Serum metabolites after cholecystectomy versus sham operation in C57BL/6 mice, positive-mode LC-MS

The gallbladder stores bile between meals and releases it on feeding. Without it, bile acids cycle continuously between gut and liver, and bile acids can dampen PPAR-alpha, the nuclear receptor that drives fatty acid oxidation genes in the liver. Mice had their gallbladder removed or underwent a sham operation, and were then kept for six weeks on an experimental diet with dark-phase feeding. Serum was then profiled by untargeted reverse-phase LC-MS in positive ion mode.

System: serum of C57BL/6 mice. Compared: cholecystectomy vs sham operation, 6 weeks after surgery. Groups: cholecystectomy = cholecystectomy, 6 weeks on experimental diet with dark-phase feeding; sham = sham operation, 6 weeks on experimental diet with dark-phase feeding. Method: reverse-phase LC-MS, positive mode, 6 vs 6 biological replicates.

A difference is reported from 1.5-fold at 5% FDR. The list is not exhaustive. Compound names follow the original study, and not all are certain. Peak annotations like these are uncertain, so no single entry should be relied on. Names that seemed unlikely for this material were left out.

Of 82 compounds tested, 17 were higher and 10 lower in “cholecystectomy” than in “sham”.

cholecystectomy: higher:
Genistein 4'-O-glucuronide: 13×, 6/6 agree; Genistein: 12×, 6/6 agree; Equol: 6.2×, 6/6 agree; Tryptophan: 3.7×, 6/6 agree; Xanthurenic acid: 3.5×, 6/6 agree; CAR 3:0: 3.2×, 5/6 agree; gamma-Glu-Tyr: 3.2×, 6/6 agree; Kynurenic acid: 2.5×, 6/6 agree; Spermidine: 2.4×, 6/6 agree; 4-Guanidinobutanoic acid: 2.3×, 6/6 agree; Thymidine: 2.3×, 6/6 agree; Methionine: 2.1×, 6/6 agree; Glu-Gln: 2×, 6/6 agree; Threonine: 2×, 6/6 agree; Asp-Phe: 1.9×, 6/6 agree; Kynurenine: 1.6×, 5/6 agree; Indole-3-acetic acid: 1.6×, 6/6 agree.

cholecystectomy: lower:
Corticosterone: 7×, 6/6 agree; Nicotinamide: 3.8×, 6/6 agree; N-Acetyltyrosine: 2×, 6/6 agree; CAR 18:2: 2×, 6/6 agree; CAR 12:1: 1.9×, 6/6 agree; 5-Hydroxyindoleacetic acid: 1.7×, 6/6 agree; Cytidine: 1.7×, 6/6 agree; CAR 14:2: 1.7×, 6/6 agree; CAR 16:0: 1.6×, 5/6 agree; SDMA: 1.5×, 6/6 agree.

Several medium- and long-chain acylcarnitines (CAR 16:0, 18:2, 14:2, 12:1) are lower after cholecystectomy, in line with reduced fatty acid oxidation, while propionylcarnitine (CAR 3:0) is higher. Dietary soy isoflavones (genistein, its glucuronide, and the bacterial product equol) rise strongly. Tryptophan and its kynurenine-pathway products are also higher. Corticosterone is markedly lower, but this stress hormone is very sensitive to handling and time of sampling, and both sexes were used, so that difference needs caution.